TG 18:0_18:1_18:3

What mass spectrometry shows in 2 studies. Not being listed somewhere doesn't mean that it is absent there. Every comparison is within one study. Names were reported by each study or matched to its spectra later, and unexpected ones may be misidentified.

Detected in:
* milk (Mus musculus) [1 study]

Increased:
* interscapular brown adipose tissue of mice | high-MUFA diet vs low-fat diet, both under cold exposure with calorie restriction | 2.5-fold (n=5)

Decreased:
* early milk (lactation days 1-3 composite) of mouse dams | maternal MASLD with impaired litters vs control dams | 4-fold (n=17)
* early milk (lactation days 1-3 composite) of mouse dams | maternal MASLD with resilient litters vs control dams | 5.2-fold (n=18)